## Root exudate metabolites of hydroponically grown soybean (Glycine max cv. Williams 82) in a first growth cycle

Soybean plants were raised in Hoagland nutrient solution in a hydroponic tray that had not previously held soybeans, so they had no history of continuous cropping, and they were not inoculated with any microbial community. To collect exudates, whole root systems were rinsed and immersed in deionized water in the dark for a day. The water was then freeze-dried, extracted and profiled by reverse-phase LC-MS in positive ion mode. Continuous cropping obstacles are the declines in growth that appear when the same crop is grown repeatedly in one substrate, often linked to accumulation of root-exuded compounds and shifts in microbes.

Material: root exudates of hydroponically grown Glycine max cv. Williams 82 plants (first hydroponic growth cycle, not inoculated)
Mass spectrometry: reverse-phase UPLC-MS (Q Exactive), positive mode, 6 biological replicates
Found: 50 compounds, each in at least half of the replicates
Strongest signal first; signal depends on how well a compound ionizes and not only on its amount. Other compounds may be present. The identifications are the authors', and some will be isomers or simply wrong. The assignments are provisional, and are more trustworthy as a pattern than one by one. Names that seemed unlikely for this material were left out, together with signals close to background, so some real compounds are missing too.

Daidzein; Soyasaponin I; Soyasaponin Ba; 7,3',4'-Trihydroxyflavone; Pro-Leu; Pro-Ile; 6''-O-Malonyldaidzin; Val-Tyr; LPC 18:1; Riboflavin; Leu-Leu; Liquiritigenin; 5'-Methylthioadenosine; Caffeic acid; Lumichrome; Pro-Val; Leu-Thr; Val-Pro; LPC 18:3; Glutamic acid; Guanosine; 2-Aminoadipic acid.
Jasmonic acid; Glutamine; Val-Leu; Quercetin; Phe-Val; Methionine; Adenine; Formononetin; Cytosine; Hypoxanthine; Sinapic acid; Succinic acid; Ile-Phe; Ala-Phe; Leu-Ser; Glycitin; Ala-Pro; Arginine; Tyr-Leu; Phe-Ala; Deoxycytidine; Leu-Gln.
Ile-Tyr; Glu-Leu; Val-Asn; Phe-Thr; Histidine; Gly-Leu.

The isoflavone daidzein and the triterpenoid glycoside soyasaponin I dominate the list, with other soybean isoflavonoids such as malonyldaidzin, glycitin and formononetin, and the flavanone liquiritigenin, also detected. Daidzein is a well-known soybean root signal that induces nodulation genes in rhizobia. Many small dipeptides and free amino acids appear alongside riboflavin and its breakdown product lumichrome; signal intensities reflect ionization efficiency as well as amount, so comparisons between different compounds are rough.